Cholesterol and cardiolipin species in CHO-K1 GS parental cells (Chinese hamster)

CHO-K1 GS cells, a glutamine synthetase-based host line derived from Chinese hamster ovary cells, were grown in suspension shake-flask culture with 8 mM glutamine and harvested in mid-exponential growth. Lipids were extracted from washed cell pellets. Cholesterol and cardiolipins were quantified by reversed-phase LC-MS because they fell outside the range of the shotgun lipidomics used for other classes. Cardiolipin is a four-chain phospholipid found almost exclusively in the inner mitochondrial membrane.

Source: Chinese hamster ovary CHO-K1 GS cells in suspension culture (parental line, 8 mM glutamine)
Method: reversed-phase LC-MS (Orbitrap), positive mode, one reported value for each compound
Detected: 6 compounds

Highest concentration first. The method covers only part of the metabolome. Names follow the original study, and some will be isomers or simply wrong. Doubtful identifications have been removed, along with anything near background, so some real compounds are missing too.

Cholesterol
CL 70:4
CL 68:4
CL 72:4
CL 68:3
CL 66:4

This panel covers only cholesterol and cardiolipin, so the ranking compares these two classes and says nothing about other membrane lipids. The cardiolipin species carry mostly four double bonds over 66 to 72 total carbons, consistent with chains of mainly 16 and 18 carbons bearing one double bond each.                                       ...